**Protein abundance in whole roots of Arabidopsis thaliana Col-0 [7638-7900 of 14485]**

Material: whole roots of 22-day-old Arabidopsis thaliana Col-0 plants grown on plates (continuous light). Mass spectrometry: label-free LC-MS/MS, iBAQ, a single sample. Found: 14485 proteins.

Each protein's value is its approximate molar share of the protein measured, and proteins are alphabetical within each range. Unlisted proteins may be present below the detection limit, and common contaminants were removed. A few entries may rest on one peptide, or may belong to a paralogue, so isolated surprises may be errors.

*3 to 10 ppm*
4CLL8 (4-coumarate--CoA ligase-like 8)
ABCI19 (ABC transporter I family member 19)
ABIL1 (Protein ABIL1)
AFB2 (Protein AUXIN SIGNALING F-BOX 2)
APUM3 (Pumilio homolog 3)
ARI7 (Probable E3 ubiquitin-protein ligase ARI7)
ARI8 (Probable E3 ubiquitin-protein ligase ARI8)
ARPC4 (Actin-related protein 2/3 complex subunit 4)
ASPG2 (Protein ASPARTIC PROTEASE IN GUARD CELL 2)
At1g03370 (C2 and GRAM domain-containing protein At1g03370)
At1g05730 (FAM136A-like protein (DUF842))
At1g06060 (LisH and RanBPM domains containing protein)
At1g10350 (J domain-containing protein)
At1g13360 (Uncharacterized protein)
At1g14890 (Plant invertase/pectin methylesterase inhibitor superfamily protein)
At1g15125 (S-adenosyl-L-methionine-dependent methyltransferases superfamily protein)
At1g16180 (Serinc-domain containing serine and sphingolipid biosynthesis protein)
At1g25520 (GDT1-like protein 4)
At1g27435 (Uncharacterized protein)
At1g28660 (GDSL esterase/lipase At1g28660)
At1g29220 (Transcriptional regulator family protein)
At1g30550 (Trimethylguanosine synthase)
At1g47820 ((thale cress) hypothetical protein)
At1g48650 (DExH-box ATP-dependent RNA helicase DExH3)
At1g50620 (PHD-type domain-containing protein)
At1g51890 (Probable LRR receptor-like protein kinase At1g51890)
At1g53040 (tRNA (Met) cytidine acetyltransferase, putative (DUF616))
At1g53050 (F8L10.9 protein)
At1g54730 (Sugar transporter ERD6-like 5)
At1g55880 (cysteine synthase)
At1g58060 (DExH-box ATP-dependent RNA helicase DExH7, chloroplastic)
At1g61100 (Disease resistance protein (TIR class))
At1g64185 ((thale cress) hypothetical protein)
At1g64300 (At1g64300/F15H21_13)
At1g66510 (AAR2 protein family)
At1g71070 (At1g71070/F23N20_6)
At1g75260 (Oxidoreductases, acting on NADH or NADPH)
At1g75620 (Aldehyde oxidase GLOX)
At1g76060 (Uncharacterized protein At1g76060)
At1g77260 (Probable methyltransferase PMT10)
At2g01460 (P-loop containing nucleoside triphosphate hydrolases superfamily protein)
At2g18850 (Uncharacterized protein At2g18850)
At2g20950 (Phospholipase-like protein (PEARLI 4) family protein)
At2g21960 (Expressed protein)
At2g22270 (Hematological/neurological-like protein)
At2g25760 (non-specific serine/threonine protein kinase)
At2g26470 (Uncharacterized protein At2g26470)
At2g28440 (En/Spm-like transposon protein)
At2g34050 (ATP synthase mitochondrial F1 complex assembly factor 1)
At2g37540 (NAD(P)-binding Rossmann-fold superfamily protein)
At2g38430 (DUF7903 domain-containing protein)
At2g42770 (Expressed protein)
At2g43180 (Phosphoenolpyruvate carboxylase family protein)
AT2G46890 (Oxidoreductase)
At2g47680 (DExH-box ATP-dependent RNA helicase DExH8)
At3g01260 (Galactose mutarotase-like superfamily protein)
At3g02490 (Pentatricopeptide repeat-containing protein At3g02490, mitochondrial)
At3g08620 (KH domain-containing protein At3g08620)
At3g09800 (Coatomer subunit zeta-2)
At3g09850 (G-patch domain-containing protein)
At3g10760 ((thale cress) hypothetical protein)
At3g19895 (PUB 62/63 C-terminal domain-containing protein)
At3g20650 (mRNA cap guanine-N(7) methyltransferase 1)
AT3G24860
At3g26730 (RING/U-box superfamily protein)
At3g47630 (Phosphatidate cytidylyltransferase, mitochondrial)
AT3G48050
At3g50860 (AP-3 complex subunit sigma)
At3g52050 (Uncharacterized protein At3g52050)
At3g53560 (Uncharacterized protein)
At3g54980 (Pentatricopeptide repeat-containing protein At3g54980, mitochondrial)
At3g59570 (Ypt/Rab-GAP domain of gyp1p superfamily protein)
At3g59780 (Rhodanese/Cell cycle control phosphatase superfamily protein)
At4g01990 (Pentatricopeptide repeat-containing protein At4g01990, mitochondrial)
At4g09630 (Transmembrane protein (DUF616))
At4g10110 (At4g10100)
At4g10730 (Uncharacterized protein AT4g10730)
AT4G17010
At4g22110 (Alcohol dehydrogenase-like 5)
At4g24760 (Alpha/beta-Hydrolases superfamily protein)
At4g25070 (Caldesmon-like protein)
At4g25770 ((thale cress) hypothetical protein)
At4g27680 (26S proteasome regulatory particle chain RPT6-like protein)
At4g28830 (Methyltransferase-like protein 5)
At4g30490 (AFG1-like ATPase family protein)
At4g30990 (ARM repeat superfamily protein)
At4g38670 (Thaumatin-like protein)
At4g38760 (Uncharacterized protein AT4g38760)
At4g38940 (F-box/kelch-repeat protein At4g38940)
At5g01800 (Pulmonary surfactant-associated protein B)
At5g02140 (Pathogenesis-related thaumatin superfamily protein)
At5g04520 (3-oxoacyl-[acyl-carrier-protein] synthase-like protein)
At5g04550 ((thale cress) hypothetical protein)
At5g05180 (Myosin heavy chain, striated protein)
At5g09380 ((thale cress) hypothetical protein)
At5g11010 (Polynucleotide 5'-hydroxyl-kinase NOL9)
At5g11960 (Probable magnesium transporter NIPA9)
At5g13390 (NEF1)
At5g15690 (Zinc ion binding protein)
At5g22080 (Chaperone DnaJ-domain superfamily protein)
At5g23590 ((thale cress) hypothetical protein)
At5g39380 (Calmodulin-binding domain-containing protein)
At5g41780 (Myosin heavy chain-like)
At5g47430 (E3 ubiquitin ligase PQT3-like)
At5g47790 (Protein phosphatase 1 regulatory inhibitor subunit PPP1R8 homolog)
At5g48610 (Myb-like protein X)
At5g49400 ((thale cress) hypothetical protein)
At5g50100 (Uncharacterized protein At5g50100, chloroplastic)
AT5G51260
At5g52220 (Chromosome transmission fidelity-like protein)
At5g53930 (Uncharacterized protein)
AT5G54370
At5g57840 (Uncharacterized protein)
At5g58370 (EngB-type G domain-containing protein)
At5g59080 (Uncharacterized protein)
AT5G59770
At5g61250 (Heparanase-like protein 2)
AT5G62030
At5g64816 (Uncharacterized protein At5g64816)
At5g65180 (AT5G65180 protein)
At5g65840 (Thioredoxin superfamily protein)
At5g66560 (BTB/POZ domain-containing protein At5g66560)
ATG8D (Autophagy-related protein 8d)
ATR3 (NADPH-dependent diflavin oxidoreductase 1)
B3GALT4 (Probable beta-1,3-galactosyltransferase 4)
BIM1 (Transcription factor BIM1)
CBL1 (Calcineurin B-like protein 1)
CBL9 (Calcineurin B-like protein 9)
CBSDUFCH1 (Putative DUF21 domain-containing protein At3g13070, chloroplastic)
CCB1 (Protein COFACTOR ASSEMBLY OF COMPLEX C SUBUNIT B CCB1, chloroplastic)
CCZ1A (Vacuolar fusion protein CCZ1 homolog A)
CEL3 (Endoglucanase 9)
CESA2 (Cellulose synthase A catalytic subunit 2 [UDP-forming])
CRPK1 (Cold-responsive protein kinase 1)
CRRSP4 (Cysteine-rich repeat secretory protein 4)
CXE16 (Probable carboxylesterase 16)
CYP77A4 (Cytochrome P450 77A4)
CYP97B3 (Cytochrome P450 97B3, chloroplastic)
DCP5-L (Decapping 5-like protein)
DMT1 (DNA (cytosine-5)-methyltransferase 1)
DVR (Divinyl chlorophyllide a 8-vinyl-reductase, chloroplastic)
EDA30 (Protein EMBRYO SAC DEVELOPMENT ARREST 30)
EMB2247 (Valine--tRNA ligase, chloroplastic/mitochondrial 2)
ERECTA (LRR receptor-like serine/threonine-protein kinase ERECTA)
EXLA3 (Expansin-like A3)
FKBP19 (Peptidyl-prolyl cis-trans isomerase FKBP19, chloroplastic)
FUT4 (Probable fucosyltransferase 4)
GFL (109 kDa U5 small nuclear ribonucleoprotein component GFL)
GNT2 (Alpha-1,6-mannosyl-glycoprotein 2-beta-N-acetylglucosaminyltransferase)
GPAT5 (Glycerol-3-phosphate acyltransferase 5)
GPAT9 (Glycerol-3-phosphate acyltransferase 9)
GSTF5 (Glutathione S-transferase F5)
GTE5 (Transcription factor GTE5, chloroplastic)
GUX2 (UDP-glucuronate:xylan alpha-glucuronosyltransferase 2)
HAB1 (Protein phosphatase 2C 16)
HAM1 (Histone acetyltransferase of the MYST family 1)
IMP1A (Mitochondrial ATP-independent inner membrane protease subunit 1a)
IQD21 (Protein IQ-DOMAIN 21)
JMT (Jasmonate O-methyltransferase)
LHP1 (Chromo domain-containing protein LHP1)
LTP8 (Non-specific lipid-transfer protein 8)
LTPG7 (Non-specific lipid transfer protein GPI-anchored 7)
MAP70.2 (Microtubule-associated protein 70-2)
MBD2 (Methyl-CpG-binding domain-containing protein 2)
MED15A (Mediator of RNA polymerase II transcription subunit 15a)
MED22B (Mediator of RNA polymerase II transcription subunit 22b)
MED26C (Probable mediator of RNA polymerase II transcription subunit 26c)
MGP4 (UDP-D-xylose:L-fucose alpha-1,3-D-xylosyltransferase MGP4)
MHK (Serine/threonine-protein kinase MHK)
MICU (Calcium uptake protein, mitochondrial)
MORF3 (Multiple organellar RNA editing factor 3, mitochondrial)
MPK15 (Mitogen-activated protein kinase 15)
MRL1 (Pentatricopeptide repeat-containing protein MRL1, chloroplastic)
MSL6 (Mechanosensitive ion channel protein 6)
MURE (UDP-N-acetylmuramoyl-L-alanyl-D-glutamate--2,6-diaminopimelate ligase MurE homolog, chloroplastic)
MYC3 (Transcription factor MYC3)
NCRK (Receptor-like serine/threonine-protein kinase NCRK)
NEAP4 (Putative nuclear envelope-associated protein 4)
NEDD1 (Protein NEDD1)
NPQ6
NPSN11 (Novel plant SNARE 11)
NRPB4 (DNA-directed RNA polymerase II subunit 4)
NRPC1 (DNA-directed RNA polymerase III subunit 1)
NRPD2 (DNA-directed RNA polymerases IV and V subunit 2)
NSL1 (MACPF domain-containing protein NSL1)
OFUT29 (O-fucosyltransferase 29)
OPS (Protein OCTOPUS)
OPT3 (Oligopeptide transporter 3)
OPT4 (Oligopeptide transporter 4)
ORLIKE (Protein ORANGE-LIKE, chloroplastic)
ORP3A (Oxysterol-binding protein-related protein 3A)
OSB3 (Protein OSB3, chloroplastic/mitochondrial)
PAL3 (Phenylalanine ammonia-lyase 3)
PAP20 (Probable purple acid phosphatase 20)
PARP1 (Poly [ADP-ribose] polymerase 1)
PBL5 (Probable serine/threonine-protein kinase PBL5)
PCMP-E16 (Pentatricopeptide repeat-containing protein At5g39350)
PER20 (Peroxidase 20)
PGPP1 (Phosphatidylglycerophosphate phosphatase 1, chloroplastic/mitochondrial)
PHR1 (Protein PHOSPHATE STARVATION RESPONSE 1)
PHYE (Phytochrome E)
PLT5 (Polyol transporter 5)
PME21 (Probable pectinesterase/pectinesterase inhibitor 21)
PME6 (Probable pectinesterase/pectinesterase inhibitor 6)
PP2C68 (Probable protein phosphatase 2C 68)
PRA1A2 (PRA1 family protein A2)
PRA1B3 (PRA1 family protein B3)
PREP2 (Presequence protease 2, chloroplastic/mitochondrial)
PRFB1 (Peptide chain release factor PrfB1, chloroplastic)
PRP40B (Pre-mRNA-processing protein 40B)
PRT1 (E3 ubiquitin-protein ligase PRT1)
PSS1 (CDP-diacylglycerol--serine O-phosphatidyltransferase 1)
PTAC6 (PLASTID TRANSCRIPTIONALLY ACTIVE protein 6, chloroplastic)
PXC3 (Leucine-rich repeat receptor-like tyrosine-protein kinase PXC3)
RF4 (Putative E3 ubiquitin-protein ligase RF4)
RH17 (DEAD-box ATP-dependent RNA helicase 17)
RH47 (DEAD-box ATP-dependent RNA helicase 47, mitochondrial)
RLP57 (Receptor-like protein 57)
ROD1 (Phosphatidylcholine:diacylglycerol cholinephosphotransferase 1)
RTH (Protein RTE1-HOMOLOG)
RUG3 (RCC1 domain-containing protein RUG3, mitochondrial)
S-ACP-DES3 (Stearoyl-[acyl-carrier-protein] 9-desaturase 3, chloroplastic)
SAP1 (Zinc finger A20 and AN1 domain-containing stress-associated protein 1)
SAP9 (Zinc finger A20 and AN1 domain-containing stress-associated protein 9)
SCAR2 (Protein SCAR2)
SCL1 (Scarecrow-like protein 1)
SD16 (Receptor-like serine/threonine-protein kinase SD1-6)
SEC5B (Exocyst complex component SEC5B)
SINE1 (Protein SINE1)
SKM1 (Leucine-rich repeat receptor-like serine/threonine-protein kinase SKM1)
SNL4 (Paired amphipathic helix protein Sin3-like 4)
SPHK2 (Sphingosine kinase 2)
SPP3A (Probable sucrose-phosphatase 3a)
SRM1 (Transcription factor SRM1)
STR9 (Rhodanese-like domain-containing protein 9, chloroplastic)
SULTR4;1 (Sulfate transporter 4.1, chloroplastic)
SYP81 (Syntaxin-81)
TAA1 (L-tryptophan--pyruvate aminotransferase 1)
TADA (tRNA(adenine(34)) deaminase, chloroplastic)
TAF6 (Transcription initiation factor TFIID subunit 6)
TBL14 (Protein trichome birefringence-like 14)
TBL24 (Protein trichome birefringence-like 24)
TBL35 (Protein trichome birefringence-like 35)
TCP7 (Transcription factor TCP7)
TDT (Tonoplast dicarboxylate transporter)
TFIIA-S (Transcription initiation factor IIA subunit 2)
THG1 (tRNA(His) guanylyltransferase 1)
TIC (Protein TIME FOR COFFEE)
TIM22-3 (Mitochondrial import inner membrane translocase subunit TIM22-3)
TOPP6 (Serine/threonine-protein phosphatase PP1 isozyme 6)
TOUSLED (Serine/threonine-protein kinase TOUSLED)
TPR16
TRO (Protein TRAUCO)
UGT76C1 (UDP-glycosyltransferase 76C1)
UGT76E5 (UDP-glycosyltransferase 76E5)
UXT3 (UDP-xylose transporter 3)
VIII-2 (Myosin-2)
VLN1 (Villin-1)
VOZ2 (Transcription factor VOZ2)
VPS15 (Serine/threonine-protein kinase VPS15)
VPS20.2 (Vacuolar protein sorting-associated protein 20 homolog 2)
VPS3 (Vacuolar sorting protein 3)
WAKL17 (Wall-associated receptor kinase-like 17)